**Small molecules in roots of germinating Sorghum bicolor GL98 seedlings, positive-ion LC-MS**

Roots were collected from 72 h seedlings of the drought-sensitive sorghum variety GL98 grown on filter paper with water or with 20% polyethylene glycol, an osmotic agent used to simulate drought. Methanol extracts of the freeze-dried roots were analysed by untargeted reverse-phase UPLC-QTOF mass spectrometry in positive-ion mode. Both conditions are combined here to give an overall picture of root metabolite content.

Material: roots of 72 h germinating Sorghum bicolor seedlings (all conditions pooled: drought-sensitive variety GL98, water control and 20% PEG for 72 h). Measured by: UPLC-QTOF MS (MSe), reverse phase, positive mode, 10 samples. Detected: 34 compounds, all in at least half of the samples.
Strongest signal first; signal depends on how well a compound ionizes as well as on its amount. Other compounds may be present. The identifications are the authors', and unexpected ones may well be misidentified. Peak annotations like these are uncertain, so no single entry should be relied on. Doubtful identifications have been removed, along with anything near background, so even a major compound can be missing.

LPC 16:0
LPC 18:2
LPC 18:1
LPE 18:2
LPE 16:0
LPC 18:0
9,10,13-TriHOME
Choline
LPC 18:3
LPE 18:1
Ferulic acid
Tryptophan
Betaine
Trigonelline
Naringenin
LPI 18:2
Pantothenic acid
Leu-Phe
Val-Phe
Tyr-Leu
Glutamic acid
Nicotinic acid
Leu-Val
Phe-Pro
Guanine
LPE 18:0
Glutathione disulfide
Apigenin
Serine
Pipecolic acid
Val-Val
Salicylic acid
Pyridoxine
Glucose 6-phosphate

Lysophosphatidylcholines and lysophosphatidylethanolamines dominate the signal, as is common for polar lipids in positive-ion electrospray. Further down are the osmolyte-related compounds choline, betaine and trigonelline, phenylpropanoids such as ferulic acid, and the flavonoids naringenin and apigenin. Several short dipeptides also appear, consistent with protein turnover in germinating tissue.